# Cys-Gly

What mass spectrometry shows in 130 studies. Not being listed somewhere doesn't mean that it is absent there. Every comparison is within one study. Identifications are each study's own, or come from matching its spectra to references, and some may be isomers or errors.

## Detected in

- blood plasma (Homo sapiens); 13 studies
- liver (Mus musculus); 11 studies
- blood serum (Homo sapiens); 6 studies
- feces (Mus musculus); 4 studies
- urine (Homo sapiens); 3 studies
- feces (Homo sapiens); 3 studies
- HEK293 cells (Homo sapiens); 2 studies
- A549 cells (Homo sapiens); 2 studies
- colon (Mus musculus); 2 studies
- cecal contents (Mus musculus); 2 studies
- gastrocnemius muscle (Mus musculus); 2 studies
- brain (Mus musculus); 2 studies
- liver (Oncorhynchus mykiss); 2 studies
- grain (Oryza sativa); 2 studies
- seed (Amaranthus caudatus); 1 study
- seed (Amaranthus hypochondriacus); 1 study
- coelomic fluid (Azumapecten farreri); 1 study
- liver (Bos grunniens); 1 study
- skeletal muscle (Capra hircus); 1 study
- testis (Capra hircus); 1 study
- blood serum (Capra hircus); 1 study
- ovary (Capra hircus); 1 study
- uterus (Capra hircus); 1 study
- Vero cells (Chlorocebus aethiops); 1 study
- cultured cells (Chromochloris zofingiensis); 1 study
- CHO cells (Cricetulus griseus); 1 study
- intestine (Ctenopharyngodon idella); 1 study
- root (Cucurbita pepo); 1 study
- intestinal contents (Cyprinus carpio); 1 study
- whole body (Drosophila melanogaster); 1 study
- head (Drosophila melanogaster); 1 study
- feces (Felis catus); 1 study
- cecal contents (Gallus gallus); 1 study
- cecum (Gallus gallus); 1 study
- jejunal contents (Gallus gallus); 1 study
- leaf (Ginkgo biloba); 1 study
- T47D cells (Homo sapiens); 1 study
- HAP1 cells (Homo sapiens); 1 study
- colorectal tumor (Homo sapiens); 1 study
- carotid atherosclerotic plaque (Homo sapiens); 1 study
- NCI-H28 cells (Homo sapiens); 1 study
- H1792 cells (Homo sapiens); 1 study
- CD14+ monocytes (Homo sapiens); 1 study
- skin fibroblasts (Homo sapiens); 1 study
- A549 cells (Homo sapiens with Alphainfluenzavirus influenzae); 1 study
- Hep3B cells (Homo sapiens); 1 study
- gastric cancer cell lines (Homo sapiens); 1 study
- AGS cells (Homo sapiens with Helicobacter pylori); 1 study
- AGS cells (Homo sapiens with Helicobacter pylori with Latilactobacillus sakei); 1 study
- AGS cells (Homo sapiens); 1 study
- corneal epithelial cells (Homo sapiens); 1 study
- corneal epithelial cells (Homo sapiens with Panax notoginseng); 1 study
- bronchial epithelial lining fluid (Homo sapiens); 1 study
- Ramos cells (Homo sapiens); 1 study
- PC-3M cells (Homo sapiens); 1 study
- Calu-3 cells (Homo sapiens); 1 study
- patient-derived xenograft tumor (Homo sapiens with Mus musculus); 1 study
- breast tumor (Homo sapiens); 1 study
- leukocytes (Homo sapiens); 1 study
- MCF-7 cells (Homo sapiens); 1 study
- MDA-MB-231 cells (Homo sapiens); 1 study
- HSC-3 cells (Homo sapiens); 1 study
- activated T cells (Homo sapiens); 1 study
- glioblastoma xenograft (Homo sapiens with Mus musculus); 1 study
- pancreas (Homo sapiens); 1 study
- Panc 10.05 cells (Homo sapiens); 1 study
- ISE6 cells (Ixodes scapularis); 1 study
- ISE6 cells (Ixodes scapularis with Anaplasma phagocytophilum); 1 study
- ISE6 cells (Ixodes scapularis with Borrelia burgdorferi); 1 study
- ISE6 cells (Ixodes scapularis with Rickettsia buchneri); 1 study
- seed (Medicago truncatula); 1 study
- duodenal contents (Mus musculus); 1 study
- jejunal contents (Mus musculus); 1 study
- ileal contents (Mus musculus); 1 study
- colon contents (Mus musculus); 1 study
- brown adipocytes (Mus musculus); 1 study
- heart (Mus musculus); 1 study
- femur (Mus musculus); 1 study
- blood plasma (Mus musculus); 1 study
- hepatocellular carcinoma (Mus musculus); 1 study
- jejunum (Mus musculus); 1 study
- MSIE cells (Mus musculus); 1 study
- CD4+ T cells (Mus musculus); 1 study
- lung (Mus musculus); 1 study
- NIH-3T3 cells (Mus musculus); 1 study
- lens fiber cells (Mus musculus); 1 study
- skeletal muscle (Mus musculus); 1 study
- embryonic stem cells (Mus musculus); 1 study
- prostate (Mus musculus); 1 study
- quadriceps muscle (Mus musculus); 1 study
- embryonic fibroblasts (Mus musculus); 1 study
- induced renal tubular epithelial cells (Mus musculus); 1 study
- mIMCD-3 cells (Mus musculus); 1 study
- striatum (Mus musculus); 1 study
- testis (Mus musculus); 1 study
- colonic contents (Ovis aries); 1 study
- longissimus dorsi muscle (Ovis aries); 1 study
- rhizome (Paris fargesii); 1 study
- rhizome (Paris forrestii); 1 study
- rhizome (Paris polyphylla); 1 study
- rhizome (Paris polyphylla var. yunnanensis); 1 study
- cecal content (Rattus norvegicus); 1 study
- blood serum (Rattus norvegicus); 1 study
- liver (Rattus norvegicus); 1 study
- cultured cells (Saccharomyces cerevisiae); 1 study
- midgut (Sesamia inferens); 1 study
- blood serum (Sus scrofa); 1 study
- immature Sertoli cells (Sus scrofa); 1 study
- heart (Sus scrofa); 1 study
- Sertoli cells (Sus scrofa); 1 study
- cultured cells (Synechococcus sp.); 1 study
- leaf (Vitis vinifera); 1 study
- compost (microbial community with Agaricus bisporus); 1 study

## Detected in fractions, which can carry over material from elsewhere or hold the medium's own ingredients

- cultured cells, culture medium (Aspergillus fumigatus); 1 study
- cultured cells, culture medium (Bacillus subtilis); 1 study
- cultured cells, culture medium (Enterococcus faecium); 1 study
- cultured cells, culture medium (Lacticaseibacillus rhamnosus); 1 study
- MSIE cells, culture medium (Mus musculus); 1 study

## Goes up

- broth after Fusobacterium mortiferum growth vs uninoculated broth — brain heart infusion broth culture medium of Fusobacterium mortiferum ATCC 25557 — 3.7-fold (n=4)
- antibiotic treatment vs untreated — feces of female C57BL/6J mice — 4.2-fold (n=8)
- black rice varieties vs brown rice varieties — mature unmilled grains of Asian rice (Oryza sativa) varieties — 2.8-fold (n=4)
- red rice varieties vs brown rice varieties — mature unmilled grains of Asian rice (Oryza sativa) varieties — 3.6-fold (n=4)
- hd4 mutant vs wild type — dehusked grain of Hassawi red rice (Oryza sativa) — 2.6-fold (n=3)
- redeye mutant vs iso31 control — heads of mixed-sex adult Drosophila melanogaster on the iso31 background — 2.3-fold (n=5)
- 2 mM butyrate (2 days) vs untreated — immortalized mouse small intestinal epithelial (MSIE) cells — 3.3-fold (n=4)
- acute wound edge day 1 vs unwounded skin — skin biopsies from the lower leg of older human adults — 2.2-fold (n=13)
- acute wound edge day 7 vs unwounded skin — skin biopsies from the lower leg of older human adults — 2.1-fold (n=13)
- chronic venous ulcer edge vs unwounded skin — skin biopsies from the lower leg of older human adults — 2.9-fold (n=9)

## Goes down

- Newcastle disease virus infection (MOI 3, 24 h) vs mock — human A549 lung carcinoma cells — 1.9-fold (n=5)
- transplant recipients without GvHD (day 90) vs healthy sibling donors — EDTA blood plasma of adults — 2.2-fold (n=31)
- transplant recipients at acute GvHD onset vs healthy sibling donors — EDTA blood plasma of adults — 2.5-fold (n=12)
- transplant recipients without GVHD (day 90) vs healthy sibling donors — human EDTA blood plasma from adults in HLA-identical sibling stem cell transplant pairs — 1.5-fold (n=30)
- primary tolerant transplant recipients vs their healthy sibling donors — blood plasma of adults — 1.6-fold (n=18)
- 30% alcohol (8 weeks) vs no alcohol — duodenal contents of male C57BL/6 mice — 21-fold (n=6)
- Pkm2 knockout (4-hydroxytamoxifen-induced Cre-ER) vs wild type — immortalized mouse embryonic fibroblasts (Pkm2 floxed, Cre-ER) — 2.6-fold (n=4)
- glucose deprivation (14 h) vs high glucose — human HSC-3 oral squamous cell carcinoma cells — 1.8-fold (n=5)
- esca scorched vs chlorotic leaves — leaves of field-grown Vitis vinifera 'Malvasia Fina' vines — 1.7-fold (n=6)
- high-fat diet vs standard diet, NQO1 transgenic — liver of adult male C57BL/6J mice — 1.9-fold (n=5)
- 2 months old vs newborn — ovaries of female Jining Gray goats — 6.3-fold (n=5)
- 200 mM NaCl vs water (1 day) — roots of Cucurbita pepo cv. Xinhu 105 seedlings — 1.8-fold (n=3)

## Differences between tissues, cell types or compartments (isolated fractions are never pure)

- colonic vs duodenal contents, control mice — Mus musculus — 8.1-fold lower (n=6)